# Semi-polar metabolites in leaves of cultivated tomato (Solanum lycopersicum LA4024) after trichome removal

Leaves of the cultivated tomato accession LA4024 were frozen in liquid nitrogen, and their glandular trichomes were brushed off before grinding, so the material is leaf tissue largely free of trichomes. The powder was freeze-dried and extracted with a two-phase solvent system, and the semi-polar fraction was profiled by reversed-phase liquid chromatography with high-resolution mass spectrometry.

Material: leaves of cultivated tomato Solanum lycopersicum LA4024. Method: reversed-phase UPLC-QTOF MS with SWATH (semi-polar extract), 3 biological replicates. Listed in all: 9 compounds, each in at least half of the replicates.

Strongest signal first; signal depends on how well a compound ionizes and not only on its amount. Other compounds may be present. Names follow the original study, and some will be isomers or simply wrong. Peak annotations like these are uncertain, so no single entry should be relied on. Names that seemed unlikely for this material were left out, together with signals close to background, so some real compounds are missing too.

Tomatine
Rutin
Dehydrotomatine
Myristic acid
Linoleic acid
Palmitic acid
Linolenic acid
Oleic acid
Stearic acid

The steroidal glycoalkaloids tomatine and dehydrotomatine, the classic defence compounds of tomato foliage, lead the list together with the flavonol glycoside rutin. The other compounds listed are common free fatty acids, including the polyunsaturated linoleic and linolenic acids typical of leaf membranes. Because trichomes were removed beforehand, metabolites made mainly in glandular trichomes are underrepresented in this leaf material.